## Polar metabolites in Lotus japonicus shoots after stepwise acclimation to 150 mM NaCl versus no salt

Lotus japonicus plants were grown in soil for 28 days. One group received NaCl in steps of 4 days each, 50 mM from day 8, 100 mM from day 12 and 150 mM from day 16, and controls received no salt. The dose was sublethal. Whole shoots were sampled in the middle of the light period, and their polar extracts were profiled by GC-MS.

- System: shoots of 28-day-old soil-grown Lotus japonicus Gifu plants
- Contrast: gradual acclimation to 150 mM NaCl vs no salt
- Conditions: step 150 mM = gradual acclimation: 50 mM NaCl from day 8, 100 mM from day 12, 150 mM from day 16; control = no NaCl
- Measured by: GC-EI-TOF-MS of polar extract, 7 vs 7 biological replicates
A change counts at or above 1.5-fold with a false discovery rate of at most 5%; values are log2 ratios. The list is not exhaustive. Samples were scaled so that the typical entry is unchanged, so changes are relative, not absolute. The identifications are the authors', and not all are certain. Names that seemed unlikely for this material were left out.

Of 57 compounds tested, 8 were higher and 11 lower in “step 150 mM” than in “control”.

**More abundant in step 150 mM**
compound	log2_fold_change
Proline	+3.0
Serine	+2.5
4-O-Methyl-myo-inositol	+1.7
Pipecolic acid	+1.5
Maltose	+1.0
Glycine	+0.9
Dehydroascorbic acid	+0.8
Threonine	+0.6

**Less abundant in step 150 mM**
compound	log2_fold_change
Malonic acid	-3.7
Asparagine	-2.8
Malic acid	-2.5
Phosphate	-2.4
Glutamine	-1.9
Fumaric acid	-1.4
4-Hydroxycinnamic acid	-1.3
Succinic acid	-1.2
Glutamic acid	-1.0
Shikimic acid	-0.9
Citric acid	-0.9

Proline and serine rise the most, alongside 4-O-methyl-myo-inositol and pipecolic acid. Malonic acid falls most strongly. The amides asparagine and glutamine, glutamate, phosphate and several TCA-cycle acids also decline.